## Flavonoids in flowers compared with leaves of Hemerocallis citrina

Flowers and leaves of field-grown Hemerocallis citrina cv. Datonghuanghua, a daylily eaten as a vegetable and used medicinally, were compared. Each organ was pooled from fifteen plants, freeze-dried, extracted in 70% methanol and profiled for flavonoids by widely targeted UPLC-MS/MS.

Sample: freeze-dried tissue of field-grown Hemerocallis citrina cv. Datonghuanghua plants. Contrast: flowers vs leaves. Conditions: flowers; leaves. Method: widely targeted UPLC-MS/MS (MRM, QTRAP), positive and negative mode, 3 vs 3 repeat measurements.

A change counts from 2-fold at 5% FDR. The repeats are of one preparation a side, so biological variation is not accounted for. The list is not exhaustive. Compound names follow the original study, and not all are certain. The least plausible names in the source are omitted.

Of 12 compounds compared, 1 was higher and 10 lower in “flowers” than in “leaves”.

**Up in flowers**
Kaempferol 3-O-rutinoside: 18×, q=0.001.

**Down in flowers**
Catechin: 37×, q=0.001; Quercetin: 34×, q=0.001; Quercitrin: 25×, q=0.001; Isoquercitrin (tentative): 18×, q=0.001; Isorhamnetin: 16×, q=0.001; Isoorientin: 4.9×, q=0.001; Apigenin 7-glucoside: 4.1×, q=0.006; Apigenin: 3.7×, q=0.003; Luteolin: 3.4×, q=0.005; Kaempferol: 3.1×, q=0.03.

Kaempferol 3-O-rutinoside (nicotiflorin) is higher in flowers than in leaves, by about 18-fold. Catechin and the quercetin-type flavonols quercetin, quercitrin, isoquercitrin and isorhamnetin are higher in leaves by roughly 16- to 37-fold. Flavones such as luteolin, apigenin and isoorientin are lower in flowers by a smaller margin. The three replicates per organ are repeat extractions of one pooled harvest, so they are technical, not biological, replicates.